# Formiminoglutamic acid

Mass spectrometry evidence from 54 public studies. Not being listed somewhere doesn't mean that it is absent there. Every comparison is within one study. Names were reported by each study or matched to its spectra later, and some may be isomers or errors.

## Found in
  blood plasma (Homo sapiens)	11 studies
  blood serum (Mus musculus)	6 studies
  blood serum (Homo sapiens)	5 studies
  liver (Mus musculus)	5 studies
  urine (Homo sapiens)	3 studies
  feces (Homo sapiens)	3 studies
  cecal contents (Mus musculus)	2 studies
  feces (Mus musculus)	2 studies
  brain (Mus musculus)	2 studies
  feces (Felis catus)	1 study
  cecal contents (Gallus gallus)	1 study
  colostrum (Homo sapiens)	1 study
  sputum (Homo sapiens)	1 study
  skin (Homo sapiens)	1 study
  patient-derived xenograft tumor (Homo sapiens with Mus musculus)	1 study
  meconium (Homo sapiens)	1 study
  blood plasma (Homo sapiens with Trypanosoma brucei)	1 study
  MCF-7 cells (Homo sapiens)	1 study
  MDA-MB-231 cells (Homo sapiens)	1 study
  glioblastoma xenograft (Homo sapiens with Mus musculus)	1 study
  Panc 10.05 cells (Homo sapiens)	1 study
  gastrocnemius muscle (Mus musculus)	1 study
  intestinal contents (Mus musculus)	1 study
  colonic contents (Mus musculus)	1 study
  gut contents (Mus musculus)	1 study
  blood plasma (Mus musculus)	1 study
  placenta (Mus musculus)	1 study
  fetal serum (Mus musculus)	1 study
  quadriceps muscle (Mus musculus)	1 study
  embryonic fibroblasts (Mus musculus)	1 study
  striatum (Mus musculus)	1 study
  cultured cells (Pseudomonas aeruginosa)	1 study
  cecal content (Rattus norvegicus)	1 study
  blood serum (Rattus norvegicus)	1 study
  feces (Rhinolophus ferrumequinum)	1 study
  blood serum (Sus scrofa)	1 study
  heart (Sus scrofa)	1 study
  supragingival dental plaque (microbial community with Homo sapiens)	1 study

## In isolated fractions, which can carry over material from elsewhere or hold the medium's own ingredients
  cultured cells, culture medium (Akkermansia muciniphila)	1 study

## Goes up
  stroke ipsilateral vs sham, 1 day — brain tissue (cortex, hippocampus and thalamus) of male C57BL/6J mice — 1.6-fold (n=6)
  high altitude (4250 m) vs low altitude (2960 m) population — liver of adult male wild toad-headed lizards (Phrynocephalus vlangalii) — 3.4-fold (n=10)
  chronic venous ulcer edge vs unwounded skin — skin biopsies from the lower leg of older human adults — 2.1-fold (n=9)

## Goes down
  metformin vs vehicle, day 14 of experimental autoimmune myocarditis — blood plasma of male BALB/c mice with experimental autoimmune myocarditis — 2.5-fold (n=6)
  antibiotic treatment vs untreated — feces of female C57BL/6J mice — 19-fold (n=8)